== Cer 38:2 ==

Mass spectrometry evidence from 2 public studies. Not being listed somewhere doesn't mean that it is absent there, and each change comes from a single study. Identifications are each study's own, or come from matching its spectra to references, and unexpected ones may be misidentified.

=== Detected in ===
- neuroblastoma PDX-derived organoid cells (Homo sapiens) | 1 study
- ovary (Mytilus edulis) | 1 study
- testis (Mytilus edulis) | 1 study

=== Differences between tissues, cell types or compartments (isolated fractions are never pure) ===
- ovary vs testis, in Mytilus edulis: 75× higher (n=43)